Title: Phenylpropanoid metabolites identified in mature Ginkgo biloba leaves

Mature, sun-exposed leaves were collected from wild Ginkgo biloba trees growing in a mountain nature reserve in Hunan Province, China. The trees were grouped by elevation and by trunk diameter as a proxy for age. Ethanol extracts were analysed by reverse-phase liquid chromatography coupled to negative-mode mass spectrometry, and compounds were named by matching fragment spectra to public databases. Ginkgo leaves are an industrial source of flavonoids, which are made through the phenylpropanoid pathway.

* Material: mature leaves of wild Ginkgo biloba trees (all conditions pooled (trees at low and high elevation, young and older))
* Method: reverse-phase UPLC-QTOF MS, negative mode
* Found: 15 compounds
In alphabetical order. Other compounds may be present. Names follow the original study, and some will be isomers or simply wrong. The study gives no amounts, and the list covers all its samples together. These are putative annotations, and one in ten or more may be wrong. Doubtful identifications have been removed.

* Apigenin
* Caffeic acid
* Catechin
* Epicatechin
* Ferulic acid
* Gallocatechin
* Ginkgetin
* Isoginkgetin
* Isoquercitrin
* Kaempferol
* Luteolin
* Myricetin
* Narcissin
* Quercetin
* Rutin

The named compounds span several branches of phenylpropanoid metabolism: the hydroxycinnamic acids caffeic and ferulic acid; flavonol aglycones such as quercetin, kaempferol and myricetin, along with the flavonol glycosides rutin, isoquercitrin and narcissin; and the flavan-3-ols catechin, epicatechin and gallocatechin. Ginkgetin and isoginkgetin are biflavones characteristic of Ginkgo. These names rest on database matching of spectra, and no amounts are given.